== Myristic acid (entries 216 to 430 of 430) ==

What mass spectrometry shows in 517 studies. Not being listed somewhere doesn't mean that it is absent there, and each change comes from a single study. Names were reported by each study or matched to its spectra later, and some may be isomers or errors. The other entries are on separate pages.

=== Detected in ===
- 4T1 tumor (Mus musculus) | 1 study
- skin (Mus musculus) | 1 study
- tear fluid (Mus musculus) | 1 study
- KPC cells (Mus musculus) | 1 study
- MSIE cells (Mus musculus) | 1 study
- C2C12 cells (Mus musculus) | 1 study
- mammary epithelial organoids (Mus musculus) | 1 study
- proximal tubular epithelial cells (Mus musculus) | 1 study
- intestinal contents (Mus musculus with Escherichia coli) | 1 study
- stomach (Mus musculus) | 1 study
- inner ear (Mus musculus) | 1 study
- NIH-3T3 cells (Mus musculus) | 1 study
- epididymal white adipose tissue (Mus musculus) | 1 study
- visceral white adipose tissue (Mus musculus) | 1 study
- embryonic stem cells (Mus musculus) | 1 study
- placenta (Mus musculus) | 1 study
- fetal serum (Mus musculus) | 1 study
- Th1 cells (Mus musculus) | 1 study
- brown adipose tissue (Mus musculus) | 1 study
- entorhinal cortex (Mus musculus) | 1 study
- primary visual cortex (Mus musculus) | 1 study
- embryonic fibroblasts (Mus musculus) | 1 study
- uterus (Mus musculus) | 1 study
- cerebral cortex (Mus musculus) | 1 study
- retina (Mus musculus) | 1 study
- striatum (Mus musculus) | 1 study
- blood serum (Mus musculus with Babesia microti) | 1 study
- spleen (Mus musculus) | 1 study
- spleen (Mus musculus with Vibrio parahaemolyticus) | 1 study
- articular cartilage (Mus musculus) | 1 study
- Hoxb8-ER immortalized myeloid progenitors (Mus musculus) | 1 study
- cultured cells (Mycobacterium tuberculosis) | 1 study
- leaf (Nicotiana tabacum) | 1 study
- liver (Oncorhynchus mykiss) | 1 study
- blood plasma (Oryctolagus cuniculus) | 1 study
- longissimus dorsi muscle (Oryctolagus cuniculus) | 1 study
- grain (Oryza sativa) | 1 study
- seed (Oryza sativa) | 1 study
- seedling (Oryza sativa) | 1 study
- blood plasma (Ovis aries) | 1 study
- colonic contents (Ovis aries) | 1 study
- rumen contents (Ovis aries) | 1 study
- gill (Penaeus vannamei) | 1 study
- hepatopancreas (Penaeus vannamei) | 1 study
- cultured cells (Phaeodactylum tricornutum) | 1 study
- mycelium (Phytophthora nicotianae) | 1 study
- cultured cells (Prochlorococcus marinus) | 1 study
- cultured cells (Prymnesium sp.) | 1 study
- thallus (Ramalina farinacea) | 1 study
- colon (Rattus norvegicus) | 1 study
- feces (Rattus norvegicus) | 1 study
- kidney (Rattus norvegicus) | 1 study
- intestinal contents (Rattus norvegicus) | 1 study
- left ventricle (Rattus norvegicus) | 1 study
- INS-1 cells (Rattus norvegicus) | 1 study
- intestine (Seriola dumerili) | 1 study
- leaf (Solanum habrochaites) | 1 study
- glandular trichome (Solanum habrochaites) | 1 study
- leaf (Solanum lycopersicum) | 1 study
- leaf (Solanum tuberosum) | 1 study
- tuber (Solanum tuberosum) | 1 study
- cultured cells (Streptococcus pyogenes) | 1 study
- cultured cells (Streptomyces clavuligerus) | 1 study
- embryo (Strongylocentrotus purpuratus) | 1 study
- oocytes (Sus scrofa) | 1 study
- blood plasma (Sus scrofa) | 1 study
- backfat (Sus scrofa) | 1 study
- jejunum (Sus scrofa) | 1 study
- abdominal subcutaneous adipose tissue (Sus scrofa) | 1 study
- perivascular adipose tissue (Sus scrofa) | 1 study
- bone marrow adipose tissue (Sus scrofa) | 1 study
- mesenteric adipose tissue (Sus scrofa) | 1 study
- epicardial adipose tissue (Sus scrofa) | 1 study
- omental adipose tissue (Sus scrofa) | 1 study
- subcutaneous adipose tissue (Sus scrofa) | 1 study
- intermuscular adipose tissue (Sus scrofa) | 1 study
- mammary adipose tissue (Sus scrofa) | 1 study
- pericardial adipose tissue (Sus scrofa) | 1 study
- perirenal adipose tissue (Sus scrofa) | 1 study
- retroperitoneal adipose tissue (Sus scrofa) | 1 study
- spleen-associated adipose tissue (Sus scrofa) | 1 study
- placenta (Sus scrofa) | 1 study
- milk (Sus scrofa) | 1 study
- feces (Sus scrofa) | 1 study
- jejunal contents (Sus scrofa) | 1 study
- IPEC-J2 cells (Sus scrofa) | 1 study
- IPEC-J2 cells (Sus scrofa with Porcine epidemic diarrhea virus) | 1 study
- IPEC-J2 cells (Sus scrofa with Rotavirus A) | 1 study
- IPEC-J2 cells (Sus scrofa with Rotavirus A with Porcine epidemic diarrhea virus) | 1 study
- pupa (Telenomus remus) | 1 study
- larva (Tenebrio molitor) | 1 study
- cultured cells (Tetraselmis chuii) | 1 study
- cultured cells (Thalassiosira sp.) | 1 study
- leaf (Triticum aestivum) | 1 study
- bloodstream form (Trypanosoma brucei) | 1 study
- cultured cells (Vibrio parahaemolyticus) | 1 study
- leaf (Withania somnifera) | 1 study
- cultured cells (Yarrowia lipolytica) | 1 study
- rhizosphere soil (microbial community with Toona sinensis) | 1 study
- rhizosphere soil (microbial community with Vernicia fordii) | 1 study
- rhizosphere soil (microbial community with Cornus wilsoniana) | 1 study
- agricultural soil (microbial community) | 1 study
- grassland soil (microbial community) | 1 study
- pasture forage (microbial community) | 1 study
- forest soil (microbial community) | 1 study
- rhizosphere soil (microbial community with Saposhnikovia divaricata) | 1 study
- rhizosphere soil (microbial community with Solanum lycopersicum) | 1 study
- rhizosphere soil (microbial community with Solanum lycopersicum with Ralstonia solanacearum) | 1 study
- rhizosphere (microbial community) | 1 study
- rhizosphere soil (microbial community with Carthamus tinctorius) | 1 study
- rhizosphere (microbial community with Nicotiana tabacum) | 1 study
- kefir (microbial community with Bos taurus) | 1 study
- supragingival dental plaque (microbial community with Homo sapiens) | 1 study
- stinky tofu brine (microbial community with Glycine max) | 1 study
- lake water (microbial community) | 1 study
- rhizosphere soil (microbial community with Glycine max) | 1 study
- sediment porewater (microbial community) | 1 study

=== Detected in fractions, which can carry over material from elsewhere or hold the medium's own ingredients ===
- cultured cells, culture medium (Acinetobacter lwoffii) | 1 study
- cultured cells, membranes (Akkermansia muciniphila) | 1 study
- cultured cells, extracellular vesicles (Alicyclobacillus acidoterrestris) | 1 study
- cultured cells, culture medium (Aspergillus fumigatus) | 1 study
- root exudates (Brassica rapa) | 1 study
- leaf, nanovesicles (Eruca vesicaria subsp. sativa) | 1 study
- cultured cells, cell extract (Escherichia coli) | 1 study
- cultured cells, outer membrane vesicles (Escherichia coli) | 1 study
- cultured cells, membranes (Escherichia coli) | 1 study
- culture medium (Escherichia coli) | 1 study
- cultured cells, culture medium (Escherichia coli) | 1 study
- cultured cells, membranes (Fusobacterium nucleatum) | 1 study
- cultured cells, membranes (Fusobacterium varium) | 1 study
- root exudate (Haloxylon ammodendron) | 1 study
- Huh7 cells, Golgi apparatus (Homo sapiens) | 1 study
- blood plasma, extracellular vesicles (Homo sapiens) | 1 study
- Ect1/E6E7 cells, culture medium (Homo sapiens) | 1 study
- Ect1/E6E7 cells, culture medium (Homo sapiens with Acinetobacter lwoffii) | 1 study
- glioblastoma stem cells, culture medium (Homo sapiens) | 1 study
- glioblastoma stem cells, culture medium (Homo sapiens with Rattus norvegicus) | 1 study
- U251 cells, endoplasmic reticulum (Homo sapiens) | 1 study
- U251 cells, Golgi apparatus (Homo sapiens) | 1 study
- brain, Golgi apparatus (Homo sapiens) | 1 study
- cultured cells, outer membrane vesicles (Lactococcus lactis) | 1 study
- leaf surface, surface exudates (Lactuca sativa with Escherichia coli) | 1 study
- cultured cells, culture medium (Limosilactobacillus fermentum) | 1 study
- cultured cells, culture medium (Microcystis aeruginosa) | 1 study
- bone marrow-derived macrophages, culture medium (Mus musculus) | 1 study
- brain organoids, culture medium (Rattus norvegicus) | 1 study
- cultured cells, culture medium (Rhizopus microsporus) | 1 study
- cultured cells, extracellular vesicles (Shewanella oneidensis) | 1 study
- cultured cells, culture medium (Streptomyces sp. HU2014) | 1 study
- cultured cells, culture medium (Trypanosoma congolense) | 1 study
- culture medium (Trypanosoma congolense) | 1 study
- biological soil crust, soil water (microbial community) | 1 study

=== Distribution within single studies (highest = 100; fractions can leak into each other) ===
- Camellia lanceoleosa: root 100, seed coat 29, stem 27, seed kernel 25, down to flower 23

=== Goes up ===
- after 45-min intense exercise vs before, in blood plasma of male wildland firefighters: 2.1-fold (n=11)
- 1 week of wheel-running exercise vs sedentary, in blood plasma of C57BL/6 mice: 4.6-fold (n=3)
- high-fat diet vs standard diet, wild type, in blood serum of adult male C57BL/6J mice: 5.6-fold (n=4)
- high-fat diet vs standard diet, NQO1 transgenic, in blood serum of adult male C57BL/6J mice: 6.4-fold (n=5)
- calorie restriction (fasted overnight) vs ad libitum feeding (not fasted), in blood serum of 87-week-old female C57BL/6J mice: 3.1-fold (n=8)
- calorie restriction in two meals (fasted overnight) vs ad libitum feeding (not fasted), in blood serum of 87-week-old female C57BL/6J mice: 1.8-fold (n=8)
- 4 h time-restricted feeding (fasted overnight) vs ad libitum feeding (not fasted), in blood serum of 87-week-old female C57BL/6J mice: 2-fold (n=7)
- 8 h time-restricted feeding (fasted overnight) vs ad libitum feeding (not fasted), in blood serum of 87-week-old female C57BL/6J mice: 2.1-fold (n=7)
- Coxsackievirus A6 infection (5 dpi) vs uninfected, in brain of ICR mice: 1.9-fold (n=6)
- ASN2 deletion vs wild type, both 3 h in DMEM, in Candida glabrata cells incubated in DMEM: 2.5-fold (n=6)
- pooled human serum vs RPMI medium (2 h), in cells of the clinical Escherichia coli isolate MS14384: 1.6-fold (n=6)
- pooled human serum (2 h) vs RPMI 1640 medium, strain KPC2, in cells of Klebsiella pneumoniae clinical isolate KPC2: 1.6-fold (n=6)
- bcr1 deletion vs wild type, both on YPD, in Candida auris cells grown on agar plates: 1.6-fold (n=4)
- Fatp4 knockout with Fatp1 transgene vs Fatp4 knockout, in fatty acid fraction of free lipids from epidermis of newborn mice: 1.6-fold (n=5)
- high-fat diet vs standard diet, wild type, in epididymal white adipose tissue of adult male C57BL/6J mice: 4.3-fold (n=5)
- high-fat diet vs standard diet, NQO1 transgenic, in epididymal white adipose tissue of adult male C57BL/6J mice: 7.7-fold (n=5)
- ketogenic diet vs control purified diet, in feces of mice: 5.4-fold (n=5)
- podophyllotoxin vs control, in colonic feces of Sprague-Dawley rats: 2.1-fold (n=7)
- 8 weeks after transfer to LBNL (LBNL chow) vs at UNC (UNC chow), in feces of Collaborative Cross mice: 1.5-fold (n=48)
- alimentary small cell lymphoma vs healthy, in feces of pet cats: 5.2-fold (n=11)
- paeonol 50 mg/kg vs vehicle, both with 3% DSS colitis, in feces of male BALB/c mice: 1.8-fold (n=7)
- paeonol 100 mg/kg vs vehicle, both with 3% DSS colitis, in feces of male BALB/c mice: 1.9-fold (n=8)
- inflammatory bowel disease vs healthy controls, in human feces: 1.8-fold (n=43)
- black rice varieties vs red rice varieties, in mature unmilled grains of Asian rice (Oryza sativa) varieties: 1.8-fold (n=24)
- ccRCC tumour vs adjacent normal kidney, in surgically resected human kidney tissue from clear cell renal cell carcinoma patients: 2.2-fold (n=11)
- L4 larvae (from dolphin) vs L3 larvae (from hake), in whole larvae of the parasitic nematode Anisakis simplex: 3.7-fold (n=4)
- high-fat diet vs standard diet, NQO1 transgenic, in liver of adult male C57BL/6J mice: 3.2-fold (n=5)
- severe hepatic steatosis vs healthy liver, in liver of 90-week-old Rhode Island Red hens: 2.8-fold (n=7)
- KMT9α siRNA knockdown vs control siRNA (72 h), in human PC-3M prostate cancer cells: 1.8-fold (n=6)
- Ralstonia solanacearum inoculated vs uninoculated, both at 35 °C, in rhizosphere soil of tomato (Solanum lycopersicum) plants: 1.5-fold (n=6)
- high-fat diet vs standard diet, wild type, in skeletal muscle of adult male C57BL/6J mice: 2.8-fold (n=5)
- high-fat diet vs standard diet, NQO1 transgenic, in skeletal muscle of adult male C57BL/6J mice: 3.2-fold (n=5)
- acute wound edge day 7 vs unwounded skin, in skin biopsies from the lower leg of older human adults: 1.6-fold (n=13)
- 30 days vs 0 days of fermentation, in Changsha stinky tofu fermentation brine: 4.7-fold (n=6)
- 45 days vs 0 days of fermentation, in Changsha stinky tofu fermentation brine: 15-fold (n=6)
- 60 days vs 0 days of fermentation, in Changsha stinky tofu fermentation brine: 34-fold (n=6)
- high-fat diet vs standard diet, wild type, in visceral white adipose tissue of adult male C57BL/6J mice: 4.7-fold (n=5)
- high-fat diet vs standard diet, NQO1 transgenic, in visceral white adipose tissue of adult male C57BL/6J mice: 7-fold (n=5)
- high sugar diet (7 days) vs control diet, both fasted, in bodies (thorax and abdomen) of adult male Drosophila melanogaster (w1118CS): 2.7-fold (n=5)
- high sugar diet (7 days) vs control diet, both refed with glucose, in bodies (thorax and abdomen) of adult male Drosophila melanogaster (w1118CS): 2.5-fold (n=5)

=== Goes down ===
- ApcMin/+ vs wild type, both on a high-fat diet, in blood serum of male mice on a 60% high-fat diet: 3.1-fold (n=6)
- cholecystectomy vs sham operation, 6 weeks after surgery, in serum of C57BL/6 mice: 1.8-fold (n=6)
- high-fat diet vs control diet, both wild type, in blood serum of 24-week-old FVB mice: 2.4-fold (n=6)
- high-fat diet vs control diet, both Hi-MYC, in blood serum of 24-week-old FVB mice: 3.2-fold (n=6)
- calorie restriction in two meals vs in one meal, both fasted overnight, in blood serum of 87-week-old female C57BL/6J mice: 1.7-fold (n=8)
- DSS-induced colitis vs healthy control, in colon tissue of male C57BL/6 mice: 2.4-fold (n=6)
- saline-alkali stress (pH 8.5, 0.5% NaCl) vs normal medium, in colonies of Bacillus siamensis BT-9-1 grown on YM agar: 1.8-fold (n=3)
- A769662 (8 h) vs DMSO, in SV40 large T-immortalized mouse embryonic fibroblasts: 1.6-fold (n=3)
- A769662 plus erastin vs erastin alone (8 h), in SV40 large T-immortalized mouse embryonic fibroblasts: 1.6-fold (n=3)
- TOFA (8 h) vs DMSO, in SV40 large T-immortalized mouse embryonic fibroblasts: 1.8-fold (n=3)
- TOFA plus erastin vs erastin alone (8 h), in SV40 large T-immortalized mouse embryonic fibroblasts: 2.5-fold (n=3)
- antibiotic treatment vs none, both PRV-infected (2 dpi), in feces of mice: 3.8-fold (n=4)
- 3% DSS colitis (7 days) vs untreated control, in feces of male BALB/c mice: 2.1-fold (n=8)
- antibiotic treatment vs untreated, in feces of female C57BL/6J mice: 3.7-fold (n=8)
- red rice varieties vs brown rice varieties, in mature unmilled grains of Asian rice (Oryza sativa) varieties: 1.8-fold (n=4)
- 12 h kefir fermentation vs unfermented milk (0 h), in whey of UHT cow milk fermented with kefir grains at 25 °C: 2.6-fold (n=4)
- PDAC tumor vs non-tumor pancreatic tissue, in pancreatic tissue from patients with pancreatic ductal adenocarcinoma: 2.9-fold (n=33)
- tobacco–safflower rotation at Longpan vs soybean–safflower rotation at Chenghai, in rhizosphere soil of flowering safflower (Carthamus tinctorius) in field plots in Yunnan: 1.6-fold (n=6)
- apple orchard intercropping at Lijiang vs soybean–safflower rotation at Chenghai, in rhizosphere soil of flowering safflower (Carthamus tinctorius) in field plots in Yunnan: 3.7-fold (n=6)
- 300 m vs 150 m depth, in sinking particles (marine snow) collected by net trap in the North Pacific Subtropical Gyre: 1.9-fold (n=13)
- dry eye disease vs healthy, in human tear fluid collected on Schirmer strips: 2.3-fold (n=3)

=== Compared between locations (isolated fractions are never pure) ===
- root vs leaf, in Camellia lanceoleosa: 4.2-fold higher (n=3)